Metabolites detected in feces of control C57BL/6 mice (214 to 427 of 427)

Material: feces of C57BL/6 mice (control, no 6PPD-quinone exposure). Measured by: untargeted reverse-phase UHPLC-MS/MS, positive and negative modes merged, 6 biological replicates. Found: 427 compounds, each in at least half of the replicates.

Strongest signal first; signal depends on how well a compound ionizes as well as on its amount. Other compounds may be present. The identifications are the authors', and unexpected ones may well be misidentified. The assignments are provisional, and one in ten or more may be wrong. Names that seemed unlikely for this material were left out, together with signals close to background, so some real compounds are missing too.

214. Pantoic acid
215. Carbamoylaspartic acid
216. Leu-Thr
217. Vaccenic acid
218. Arg-Gly
219. Methylmalonic acid
220. Cys-Gly
221. Enterodiol
222. 3-Hydroxy-7,12-dioxocholanoic acid
223. N-Acetylvaline
224. Indolelactic acid
225. Guanine
226. CAR 16:1
227. 7-Oxolithocholic acid
228. PS 18:0_18:1
229. Gly-Pro
230. 3-(3-Hydroxyphenyl)propanoic acid
231. Heptadecanoic acid
232. Trp-Ile
233. N-Acetylphenylalanine
234. Citrulline
235. Nicotinic acid mononucleotide
236. PC 18:2_18:2
237. Myristic acid
238. Glycerol 3-phosphate
239. 3-Hydroxy-3-methylglutaric acid
240. Glyceric acid
241. Guanosine
242. Pheophorbide A
243. CAR 14:0
244. Ala-His
245. Heptanoic acid
246. Pentadecanoic acid
247. Threonic acid
248. N-Acetylglucosamine
249. His-Asn
250. Phenylacetic acid
251. Ile-Phe
252. Leu-Ser
253. Trp-Glu
254. 2-Hydroxybutyric acid
255. Biliverdin
256. N8-Acetylspermidine
257. Pimelic acid
258. Arg-Leu
259. Glu-Val
260. Phosphate
261. N6-Acetyllysine
262. Phe-Ser
263. Lithocholic acid 3-sulfate
264. Gln-Leu
265. Pro-Hyp
266. Phe-Thr
267. LPC 20:4
268. Gln-Ile
269. CAR 3:0
270. 2-Oxoglutaric acid
271. Indole-3-carboxylic acid
272. Nicotinamide
273. LPC 18:3
274. Leu-Tyr
275. N-Formylmethionine
276. Lauric acid
277. Maltotriose
278. Val-Trp
279. Ala-Phe
280. 2-Hydroxyisocaproic acid
281. Ala-Gln
282. Leu-Ala
283. LPC 20:3
284. Thr-Ser
285. LPC 22:6
286. Dihydroferulic acid
287. LPC 18:0
288. N-Acetylthreonine
289. Trp-Ala
290. PC 16:0_20:4
291. 1-Methyladenosine
292. Cys-Ile
293. Xanthurenic acid
294. Indole-3-propionic acid
295. Leu-Phe
296. N-Acetylalanine
297. N-Acetylmuramic acid
298. Deoxycarnitine
299. 9,10-DiHOME
300. 1-Methyladenine
301. LPI 16:0
302. Xanthine
303. 3-Hydroxydodecanoic acid
304. N-Acetylcadaverine
305. 3-Hydroxyhexadecanoic acid
306. Asn-Thr
307. His-Leu
308. 11,14-Eicosadienoic acid
309. N-Acetylglutamic acid
310. Leu-Gln
311. Stercobilinogen
312. Kynurenine
313. Gly-Trp
314. Thr-Phe
315. Phenethylamine
316. dUMP
317. Gln-Pro
318. Arg-Pro
319. Butyric acid
320. Asn-Phe
321. Acetylglycine
322. 1-Methylhistidine
323. Arg-Gln
324. MG 18:1
325. Met-Thr
326. Phe-Val
327. Thr-Trp
328. Ursodeoxycholic acid
329. 4-Aminobenzoic acid
330. N-Acetylgalactosamine
331. Phenylacetylglutamine
332. Isovalerylglycine
333. Cys-Leu
334. Tyr-Asn
335. 2-Hydroxyglutaric acid
336. Lumichrome
337. Biotin
338. Gly-Lys
339. dCMP
340. PE 16:0_18:2
341. Tryptamine
342. Gly-Val
343. Lysine
344. Arg-Glu
345. Tyr-Val
346. Glutathione
347. Inosine
348. Hydroxyisocaproic acid
349. N-Acetylproline
350. Ile-Met
351. His-Phe
352. 3-Hydroxyoctanoic acid
353. Glu-Tyr
354. Myristoleic acid
355. Dihydrocaffeic acid
356. PC 18:0_20:4
357. beta-Alanine
358. N-Acetyltyrosine
359. 3-Hydroxydecanoic acid
360. Hydrocinnamic acid
361. Cys-Phe
362. LPI 18:1
363. Gln-Tyr
364. Pyridoxal
365. Ala-Trp
366. MG 18:2
367. Arg-His
368. Phenylacetylglycine
369. Trp-Thr
370. Val-Met
371. PC 16:0_22:6
372. Trp-Ser
373. SM 18:1;O2/18:0
374. N-Acetyltryptophan
375. Ser-Trp
376. CAR 16:0
377. Phe-His
378. Nicotinuric acid
379. Tyr-Lys
380. Val-Phe
381. LPE 17:0
382. Lys-Asp
383. CAR 2:0
384. Cys-Tyr
385. Asp-Leu
386. S-Adenosylhomocysteine
387. Pyridoxamine
388. PE 18:0_20:4
389. 7-Ketocholesterol
390. Tyr-Asp
391. Raffinose
392. DG 18:0_18:1
393. Phosphoserine
394. Tyr-Glu
395. Tyr-Phe
396. 5-Acetamidovaleric acid
397. Met-Val
398. Met-Pro
399. MG 16:0
400. PE 18:2_18:2
401. Trp-Met
402. LPC 14:0
403. Isolithocholic acid
404. Oxalic acid
405. 3-Hydroxyphenylacetic acid
406. 10-Hydroxystearic acid
407. IMP
408. Lithocholic acid
409. UDP
410. Protoporphyrin IX
411. 5'-Methylthioadenosine
412. Leu-Trp
413. Caprylic acid
414. Phe-Tyr
415. Asp-Ala
416. Phe-Phe
417. PE 16:0_20:4
418. 1-Methylxanthine
419. N-Acetylhistidine
420. PA 18:0_18:1
421. Azelaic acid
422. DG 18:1_18:3
423. PC 16:0_18:2
424. Folic acid
425. dGMP
426. His-Thr
427. Leu-Asp